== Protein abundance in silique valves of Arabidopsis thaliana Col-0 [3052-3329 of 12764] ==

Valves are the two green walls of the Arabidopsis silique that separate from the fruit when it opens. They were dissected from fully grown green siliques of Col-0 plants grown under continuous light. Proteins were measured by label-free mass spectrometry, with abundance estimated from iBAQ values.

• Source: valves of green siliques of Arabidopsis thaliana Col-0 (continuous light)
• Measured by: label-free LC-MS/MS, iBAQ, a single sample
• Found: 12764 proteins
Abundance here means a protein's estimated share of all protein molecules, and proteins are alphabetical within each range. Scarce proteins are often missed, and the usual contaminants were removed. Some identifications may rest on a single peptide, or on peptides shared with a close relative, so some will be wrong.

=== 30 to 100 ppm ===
Gene	Protein name
4CL2	4-coumarate--CoA ligase 2
AAO3	Abscisic-aldehyde oxidase
ABCI8	Iron-sulfur cluster assembly SufBD family protein ABCI8, chloroplastic
ADT6	Arogenate dehydratase/prephenate dehydratase 6, chloroplastic
AGD12	ADP-ribosylation factor GTPase-activating protein AGD12
AL3	PHD finger protein ALFIN-LIKE 3
ALN	Allantoinase
APC1	Calcium-dependent mitochondrial ATP-magnesium/phosphate carrier protein 1
ASA2	Anthranilate synthase alpha subunit 2, chloroplastic
At1g06760	Histone H1.1
At1g09490	NAD-dependent epimerase/dehydratase domain-containing protein
At1g11090	(thale cress) hypothetical protein
At1g16860	Uncharacterized membrane protein At1g16860
At1g21080	At1g21080/T22I11_9
At1g22510	E3 ubiquitin-protein ligase RNF170
At1g26160	5'-deoxynucleotidase
At1g28150	UPF0426 protein At1g28150, chloroplastic
At1g29040	50S ribosomal protein L34
AT1G45688	
At1g49975	AT1G49975 protein
At1g64710	Alcohol dehydrogenase-like 4
At1g64950	Cytochrome P450
At1g69340	(thale cress) hypothetical protein
At1g75170	Sec14p-like phosphatidylinositol transfer family protein
At1g78850	EP1-like glycoprotein 3
At1g80500	Trafficking protein particle complex subunit 2
At2g01610	Pectinesterase inhibitor domain-containing protein
AT2G04039	
At2g15320	Leucine-rich repeat (LRR) family protein
At2g29320	Tropinone reductase homolog At2g29320
At2g37240	Thioredoxin-like protein AAED1, chloroplastic
At2g37500	Arginine biosynthesis bifunctional protein ArgJ, chloroplastic
At2g44760	Dihydroorotate dehydrogenase (DUF3598)
At3g04780	PITH domain-containing protein At3g04780
At3g07460	Transmembrane protein
At3g07565	Myb-like domain-containing protein
At3g07568	(thale cress) hypothetical protein
At3g11400	Eukaryotic translation initiation factor 3 subunit like protein
At3g16895	Defensin-like protein 47
At3g17130	Plant invertase/pectin methylesterase inhibitor superfamily protein
At3g18270	Dipeptide epimerase
At3g19550	Glutamate racemase
At3g21360	Clavaminate synthase-like protein At3g21360
At3g21400	Dynein beta chain, ciliary protein
At3g22850	(thale cress) hypothetical protein
At3g29185	Uncharacterized protein At3g29185
At3g30841	Metalloenzyme domain-containing protein
AT3G51610	
At3g53650	Histone H2B.8
AT3G56430	
At3g57990	Uncharacterized protein
At3g61080	Protein-ribulosamine 3-kinase, chloroplastic
At3g62370	AT3G62370 protein
At4g02370	AT4g02370 protein
At4g12590	ER membrane protein complex subunit 3
At4g12980	Cytochrome b561 and DOMON domain-containing protein At4g12980
At4g18030	Probable methyltransferase PMT14
At4g26210	Copia-like retroelement pol polyprotein
At4g36840	Uncharacterized protein At4g36840
At4g37560	Acetamidase/Formamidase family protein
At4g39680	SAP domain-containing protein
At5g02050	At5g02050
At5g13140	Pollen Ole e 1 allergen and extensin family protein
At5g19240	Uncharacterized GPI-anchored protein At5g19240
At5g20050	Probable receptor-like protein kinase At5g20050
AT5G23760	
At5g38520	AB hydrolase-1 domain-containing protein
AT5G43960	
At5g48440	FAD-dependent oxidoreductase domain-containing protein 1
At5g50150	AT5G50150 protein
At5g52420	DUF7733 domain-containing protein
At5g59730	Exocyst subunit Exo70 family protein
At5g61240	Cf-5 disease resistance protein-like
At5g64430	At5g64430
At5g64816	Uncharacterized protein At5g64816
ATR1	NADPH--cytochrome P450 reductase 1
ATTI4	Defensin-like protein 196
AXS1	UDP-D-apiose/UDP-D-xylose synthase 1
BCAT5	Branched-chain-amino-acid aminotransferase 5, chloroplastic
CAR10	Protein C2-DOMAIN ABA-RELATED 10
CAR8	Protein C2-DOMAIN ABA-RELATED 8
CAS1	Cycloartenol synthase
CBSDUF1	DUF21 domain-containing protein At4g14240
CBSDUF2	DUF21 domain-containing protein At4g14230
CHI1	Chalcone--flavanone isomerase 1
CHMP1B	ESCRT-related protein CHMP1B
CJD1	Protein CHLOROPLAST J-LIKE DOMAIN 1, chloroplastic
CLSC5	Probable methyltransferase At1g29790
COX17-2	Cytochrome c oxidase copper chaperone 2
CRWN2	Protein CROWDED NUCLEI 2
CSN3	COP9 signalosome complex subunit 3
CWINV3	Beta-fructofuranosidase, insoluble isoenzyme CWINV3
CXE8	Probable carboxylesterase 8
CYB	Transmembrane emp24 domain-containing protein p24delta4
D14	Strigolactone esterase D14
DABB1	Stress-response A/B barrel domain-containing protein DABB1
DWF5	7-dehydrocholesterol reductase
EHD1	EH domain-containing protein 1
EIF(ISO)4E	Eukaryotic translation initiation factor isoform 4E
EMB2247	Valine--tRNA ligase, chloroplastic/mitochondrial 2
ENDO4	Endonuclease 4
EPSIN2	Clathrin interactor EPSIN 2
ERDJ2A	DnaJ protein ERDJ2A
ETFQO	Electron transfer flavoprotein-ubiquinone oxidoreductase, mitochondrial
FER	Receptor-like protein kinase FERONIA
GID8	Protein GID8 homolog
GNTI	Alpha-1,3-mannosyl-glycoprotein 2-beta-N-acetylglucosaminyltransferase
GPP1	(DL)-glycerol-3-phosphatase 1, mitochondrial
GXM3	Glucuronoxylan 4-O-methyltransferase 3
GYRA	DNA gyrase subunit A, chloroplastic/mitochondrial
HDA14	Histone deacetylase 14, chloroplastic
HISN7	Bifunctional phosphatase IMPL2, chloroplastic
HMT-2	Homocysteine S-methyltransferase 2
HSP70-4	Heat shock 70 kDa protein 4
I-2	Protein phosphatase inhibitor 2
IPP2	Isopentenyl-diphosphate Delta-isomerase II, chloroplastic
ISA2	Isoamylase 2, chloroplastic
ISCA	Iron-sulfur assembly protein IscA, chloroplastic
JMJ30	Lysine-specific demethylase JMJ30
LAC17	Laccase-17
LOG8	Cytokinin riboside 5'-monophosphate phosphoribohydrolase LOG8
LPAT2	1-acyl-sn-glycerol-3-phosphate acyltransferase 2
MAP2B	Methionine aminopeptidase 2B
MES18	Methylesterase 18
MEX1	Maltose excess protein 1, chloroplastic
MPK3	Mitogen-activated protein kinase 3
NAA10	N-terminal acetyltransferase A complex catalytic subunit NAA10
NAC056	NAC transcription factor 56
NADP-ME4	NADP-dependent malic enzyme 4, chloroplastic
NHL12	NDR1/HIN1-like protein 12
NIFU4	NifU-like protein 4, mitochondrial
NIP1-1	Aquaporin NIP1-1
P4H2	Prolyl 4-hydroxylase 2
PDIL5-1	Protein disulfide-isomerase 5-1
PDX2	Probable pyridoxal 5'-phosphate synthase subunit PDX2
PLP3	Patatin-like protein 3
PP16-2	16 kDa phloem protein 2
PP2AB2	Serine/threonine protein phosphatase 2A 55 kDa regulatory subunit B beta isoform
PRS5	Ribose-phosphate pyrophosphokinase 5, chloroplastic
PSAE2	Photosystem I reaction center subunit IV B, chloroplastic
PSBR	Photosystem II 10 kDa polypeptide, chloroplastic
PU1	Pullulanase 1, chloroplastic
PVA21	Vesicle-associated protein 2-1
PYRD	Dihydroorotate dehydrogenase (quinone), mitochondrial
QPT	Nicotinate-nucleotide pyrophosphorylase [carboxylating], chloroplastic
RABA2A	Ras-related protein RABA2a
RBL2	RHOMBOID-like protein 2
RECA	DNA repair protein recA homolog 1, chloroplastic
RNJ	Ribonuclease J
RPS15AD	Small ribosomal subunit protein uS8x
RTNLB5	Reticulon-like protein B5
SAE1B-2	
SAMC1	S-adenosylmethionine carrier 1, chloroplastic/mitochondrial
SBT4.14	Subtilisin-like protease SBT4.14
SEC221	25.3 kDa vesicle transport protein SEC22-1
SEC23B	Protein transport protein SEC23 B
SEC8	Exocyst complex component SEC8
SG1	protein SLOW GREEN 1, chloroplastic
SNX1	Sorting nexin 1
SUMO2	Small ubiquitin-related modifier 2
SUN1	SUN domain-containing protein 1
SYNC2	Asparagine--tRNA ligase, cytoplasmic 2
SYP121	Syntaxin-121
TBL40	Protein trichome birefringence-like 40
TFCA	Tubulin-folding cofactor A
TGD1	Protein TRIGALACTOSYLDIACYLGLYCEROL 1, chloroplastic
TH2	Bifunctional TH2 protein, mitochondrial
TIM13	Mitochondrial import inner membrane translocase subunit TIM13
TOL6	TOM1-like protein 6
TOM20-2	Mitochondrial import receptor subunit TOM20-2
TOM2AH1	Tetraspanin-20
TTG1	Protein TRANSPARENT TESTA GLABRA 1
TTL	Uric acid degradation bifunctional protein TTL
U2A'	U2 small nuclear ribonucleoprotein A'
U2AF65A	Splicing factor U2af large subunit A
UGE4	UDP-glucose 4-epimerase 4
UXS6	UDP-glucuronic acid decarboxylase 6
VCS	Enhancer of mRNA-decapping protein 4
VIP3	WD repeat-containing protein VIP3
VPS33	Vacuolar protein-sorting-associated protein 33 homolog
XTH20	Xyloglucan endotransglucosylase/hydrolase protein 20

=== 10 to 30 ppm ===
Gene name	Name
ABCI17	ABC transporter I family member 17
ACC1	Acetyl-CoA carboxylase 1
ACH2	Acyl-CoA hydrolase 2
AGO1	Protein argonaute 1
ALDH2B7	Aldehyde dehydrogenase family 2 member B7, mitochondrial
ASN2	Asparagine synthetase [glutamine-hydrolyzing] 2
At1g13830	Carbohydrate-binding X8 domain superfamily protein
At1g60070	AP-1 complex subunit gamma-2
At1g61900	Uncharacterized GPI-anchored protein At1g61900
At1g62000	UPF0540 protein At1g62000
At1g63660	GMP synthase [glutamine-hydrolyzing]
At1g70650	Uncharacterized protein
At1g71810	Uncharacterized aarF domain-containing protein kinase At1g71810, chloroplastic
At1g80180	MAPK kinase substrate protein At1g80180
At2g05540	AT2G05540 protein
At2g20050/At2g20040	Protein phosphatase 2C and cyclic nucleotide-binding/kinase domain-containing protein
At2g31350	Hydroxyacylglutathione hydrolase 2, mitochondrial
At2g32500	At2g32500
At2g34250	AT2G34250 protein
At2g35820	Uncharacterized protein At2g35820
At3g01850	Ribulose-phosphate 3-epimerase
At3g03150	(thale cress) hypothetical protein
At3g04190	Germin-like protein subfamily 1 member 5
At3g08943	ARM repeat superfamily protein
At3g13800	At3g13800
At3g19990	Uncharacterized protein At3g19990
At3g52470	(thale cress) hypothetical protein
At4g02860	Uncharacterized protein At4g02860
At4g11060	Single-stranded DNA-binding protein, mitochondrial
At4g23730	glucose-6-phosphate 1-epimerase
AT4G23820	
At4g33360	Uncharacterized protein At4g33360
At4g33640	Costars family protein At4g33640
At5g14450	GDSL esterase/lipase At5g14450
At5g18200	ADP-glucose phosphorylase
At5g19485	Translation initiation factor eIF2B subunit gamma
At5g35970	AT5G35970 protein
At5g58005	Cytochrome c oxidase, subunit Vib family protein
AT5G62720	
At5g67130	PI-PLC X domain-containing protein At5g67130
BAN	Anthocyanidin reductase
BCA5	Beta carbonic anhydrase 5, chloroplastic
BGLU10	Beta-glucosidase 10
CAD8	Cinnamyl alcohol dehydrogenase 8
CBSCBSPB3	CBS domain-containing protein CBSCBSPB3
CPN60B3	Chaperonin 60 subunit beta 3, chloroplastic
CSN1	COP9 signalosome complex subunit 1
CYP18-1	Peptidyl-prolyl cis-trans isomerase CYP18-1
DEGP7	Protease Do-like 7
DEX1	Protein DEFECTIVE IN EXINE FORMATION 1
DGAT2	Diacylglycerol O-acyltransferase 2
DIR14	Dirigent protein 14
EPSIN1	Clathrin interactor EPSIN 1
ERF1-1	Eukaryotic peptide chain release factor subunit 1-1
F-ATMBP	Myrosinase-binding protein 2
FTSH11	ATP-dependent zinc metalloprotease FTSH 11, chloroplastic/mitochondrial
FTSZ2-1	Cell division protein FtsZ homolog 2-1, chloroplastic
GET3A	ATPase GET3A
GGP3	Gamma-glutamyl peptidase 3
GPT1	Glucose-6-phosphate/phosphate translocator 1, chloroplastic
HPCA1	Leucine-rich repeat receptor protein kinase HPCA1
IPK2b	Inositol polyphosphate multikinase beta
LON1	Lon protease homolog 1, mitochondrial
LPP3	Putative lipid phosphate phosphatase 3, chloroplastic
MAP1A	Methionine aminopeptidase 1A
MFL1	Protein MITOFERRINLIKE 1, chloroplastic
MKK2	Mitogen-activated protein kinase kinase 2
MORF8	Multiple organellar RNA editing factor 8, chloroplastic/mitochondrial
MTN1	5'-methylthioadenosine nucleosidase
NAP1;3	Nucleosome assembly protein 1;3
NDA2	Internal alternative NAD(P)H-ubiquinone oxidoreductase A2, mitochondrial
NRPB11	DNA-directed RNA polymerases II, IV and V subunit 11
NUDT7	Nudix hydrolase 7
OFUT14	O-fucosyltransferase 14
P58IPK	DnaJ protein P58IPK homolog
PDIL5-4	Protein disulfide-isomerase 5-4
PFK4	ATP-dependent 6-phosphofructokinase 4, chloroplastic
PLSP1	Chloroplast processing peptidase
PORC	Protochlorophyllide reductase C, chloroplastic
POT3	Potassium transporter 3
PRP39-1	Pre-mRNA-processing factor 39-1
PUX8	Plant UBX domain-containing protein 8
RFS6	Probable galactinol--sucrose galactosyltransferase 6
RGGC	RGG repeats nuclear RNA binding protein C
RH8	DEAD-box ATP-dependent RNA helicase 8
RPN9B	26S proteasome non-ATPase regulatory subunit 13 homolog B
SRK2G	Serine/threonine-protein kinase SRK2G
SULTR4;1	Sulfate transporter 4.1, chloroplastic
SUS3	Sucrose synthase 3
TIC21	Protein TIC 21, chloroplastic
TIM23-2	Mitochondrial import inner membrane translocase subunit TIM23-2
TOL3	TOM1-like protein 3
TOPP2	Serine/threonine-protein phosphatase PP1 isozyme 2
TRS130	Trafficking protein particle complex II-specific subunit 130 homolog
UBC4	Ubiquitin-conjugating enzyme E2 4
UMK1	Probable UMP-CMP kinase 1
URH2	Probable uridine nucleosidase 2